**Polar metabolites of Staphylococcus aureus strain BPH2760 incubated in RPMI 1640 (HILIC LC-MS, negative mode)**

S. aureus BPH2760 is a clinical isolate from a bloodstream infection. It was grown overnight in brain heart infusion broth and then incubated for 2 h in RPMI 1640 medium, the reference condition for serum-exposure experiments. Washed cells were lysed by freeze–thaw in methanol–water, and polar metabolites were profiled by hydrophilic interaction chromatography with negative-mode electrospray Q-TOF detection, using authentic standards for identification.

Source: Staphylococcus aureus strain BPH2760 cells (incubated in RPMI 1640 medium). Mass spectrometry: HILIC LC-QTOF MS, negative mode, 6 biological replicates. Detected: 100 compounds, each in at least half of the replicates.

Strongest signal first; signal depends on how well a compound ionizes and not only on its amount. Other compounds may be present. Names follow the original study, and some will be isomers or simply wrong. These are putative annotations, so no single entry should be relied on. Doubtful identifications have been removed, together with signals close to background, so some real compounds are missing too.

1. Glutamic acid
2. GABA
3. N-Acetyllysine
4. Aspartic acid
5. Alanine
6. Glycolic acid
7. Adenine
8. Glucosamine
9. N-Acetylglutamine
10. Proline
11. Pyroglutamic acid
12. Palmitic acid
13. Phosphate
14. Betaine
15. Phenylalanine
16. Malic acid
17. N-Acetylglutamic acid
18. Asparagine
19. Glutamine
20. Succinic acid
21. Citrulline
22. Methionine
23. Gluconic acid
24. dUMP
25. Ornithine
26. Fumaric acid
27. Mannitol
28. NADH
29. 2-Aminobutyric acid
30. Guanine
31. Acetylglycine
32. Threonic acid
33. Uridine
34. Heptadecanoic acid
35. Citric acid
36. ADP
37. Fructose
38. Glycine
39. Deoxyuridine
40. Myristic acid
41. 5-Aminolevulinic acid
42. Taurine
43. Threonine
44. Acetoacetic acid
45. Oxalic acid
46. Thiamine
47. Histidine
48. UMP
49. UDP-N-acetylglucosamine
50. ATP
51. Glyceric acid
52. Acetyl-CoA
53. 2-Oxoglutaric acid
54. Guanosine
55. Coenzyme A
56. Ureidopropionic acid
57. Leucine
58. Isoleucine
59. Cytidine
60. Tyrosine
61. Ala-Gly
62. 3-Phosphoglyceric acid
63. Valine
64. FAD
65. Thiamine pyrophosphate
66. Ribose
67. Thymine
68. Caprylic acid
69. GMP
70. Xanthine
71. dAMP
72. Gluconolactone
73. Lysine
74. Malonic acid
75. Lauric acid
76. Caproic acid
77. Capric acid
78. N-Acetylornithine
79. Glucose
80. UDP
81. Glycerol
82. Orotic acid
83. Serine
84. Methionine sulfoxide
85. Arabinose
86. CMP
87. NADPH
88. Cystathionine
89. Ribitol
90. dGMP
91. Valeric acid
92. GDP
93. Phosphoenolpyruvic acid
94. N-Acetylmethionine
95. Tryptophan
96. 1,5-Anhydroglucitol
97. dCMP
98. Deoxycytidine
99. 2'-Deoxyinosine 5'-monophosphate
100. Arginine

Glutamic acid gives by far the strongest signal. Next come GABA, N-acetyllysine, aspartic acid and alanine, so amino acids and their acetylated derivatives dominate the upper ranks. Nucleotides and cofactors such as ATP, NADH, FAD and coenzyme A are detected at lower intensity.